PC 20:3_20:4

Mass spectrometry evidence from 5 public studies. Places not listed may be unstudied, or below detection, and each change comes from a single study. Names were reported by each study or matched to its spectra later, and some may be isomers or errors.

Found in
- blood plasma (Homo sapiens)  2 studies
- blood (Homo sapiens)  1 study
- blood serum (Homo sapiens)  1 study
- gingiva (Homo sapiens)  1 study
- liver (Mus musculus)  1 study

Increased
- periodontitis vs periodontally healthy, in human gingival tissue biopsies: 1.5× (n=32)

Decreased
- hepatocyte PGC-1α4 overexpression vs Alb-Cre control, females on MASLD diet, in liver of female mice fed a high-fat, high-fructose, cholesterol-rich diet: 1.9× (n=10)
- hepatocyte PGC-1α4 overexpression vs Alb-Cre control, males on MASLD diet, in liver of male mice fed a high-fat, high-fructose, cholesterol-rich diet: 3.1× (n=11)